## Lipid species in whole unparasitized cotton-melon aphids (Aphis gossypii), positive-ion mode

Whole third-instar cotton-melon aphids from a single parthenogenetic population were reared on cotton leaves for three days without being parasitized by the wasp Lysiphlebia japonica. Their lipids were extracted in dichloromethane–methanol and profiled by reversed-phase liquid chromatography with positive-ion high-resolution mass spectrometry. These aphids are the unparasitized reference for a study of how parasitism reshapes host lipid metabolism. Because whole insects were used, the profile mixes fat body, gut, embryos and endosymbiont bacteria.

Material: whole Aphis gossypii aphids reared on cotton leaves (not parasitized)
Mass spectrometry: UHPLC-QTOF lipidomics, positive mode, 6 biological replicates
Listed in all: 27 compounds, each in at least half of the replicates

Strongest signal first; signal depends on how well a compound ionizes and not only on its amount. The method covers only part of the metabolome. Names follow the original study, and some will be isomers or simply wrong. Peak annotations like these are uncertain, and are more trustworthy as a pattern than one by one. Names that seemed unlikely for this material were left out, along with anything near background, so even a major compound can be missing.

rank	name
1	TG 16:0_16:0_16:1
2	TG 18:0_18:1_18:1
3	TG 16:0_18:1_18:1
4	PE 18:0_18:2
5	TG 16:0_16:0_18:1
6	PC 18:1_18:2
7	PC 16:0_18:2
8	PC 18:2_18:2
9	TG 16:0_18:1_18:2
10	LPE 18:2
11	TG 16:0_16:0_18:2
12	LPE 18:1
13	TG 18:1_18:1_18:2
14	PC 16:1_18:2
15	TG 18:2_18:2_18:2
16	PS 18:1_18:2
17	TG 16:1_18:2_18:2
18	PC 18:2_18:3
19	TG 14:0_16:0_16:0
20	PE 18:1_18:1
21	LPC 16:0
22	LPE 16:0
23	LPC 18:0
24	TG 16:1_16:1_18:1
25	TG 16:0_18:2_18:2
26	LPE 18:0
27	PE 18:1_18:2

The most intense signals are triacylglycerols built mainly from palmitate (16:0), palmitoleate (16:1) and oleate (18:1), led by TG 16:0_16:0_16:1. These storage lipids reflect the insect fat body. Among membrane lipids, phosphatidylcholine and phosphatidylethanolamine species carrying linoleate (18:2) are the strongest, with lysophospholipids such as LPE 18:2 and LPC 16:0 present at lower levels.